# TG 44:0

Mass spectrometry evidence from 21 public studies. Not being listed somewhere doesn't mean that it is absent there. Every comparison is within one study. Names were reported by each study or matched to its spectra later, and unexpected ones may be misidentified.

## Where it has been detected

- blood plasma (Homo sapiens); 4 studies
- whole body (Anopheles coluzzii with Plasmodium falciparum); 1 study
- cultured cells (Chaetoceros tenuissimus); 1 study
- Huh7 cells (Homo sapiens); 1 study
- heart left ventricle (Homo sapiens); 1 study
- breast cancer cell lines (Homo sapiens); 1 study
- neuroblastoma PDX-derived organoid cells (Homo sapiens); 1 study
- urine (Homo sapiens); 1 study
- breast milk (Homo sapiens); 1 study
- esophageal squamous cell carcinoma cells (Homo sapiens); 1 study
- OVCAR-8 cells (Homo sapiens); 1 study
- blood serum (Homo sapiens); 1 study
- monocyte-derived macrophages (Homo sapiens with Mycobacterium tuberculosis); 1 study
- gastrocnemius muscle (Mus musculus); 1 study
- liver (Mus musculus); 1 study
- brown adipose tissue (Mus musculus); 1 study
- ovary (Mytilus edulis); 1 study
- testis (Mytilus edulis); 1 study
- ocean water column (microbial community); 1 study

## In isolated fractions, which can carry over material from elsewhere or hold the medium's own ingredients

- blood plasma, very-low-density lipoproteins (Homo sapiens); 1 study

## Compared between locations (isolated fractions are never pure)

- ovary vs testis — Mytilus edulis — 1.9-fold higher (n=43)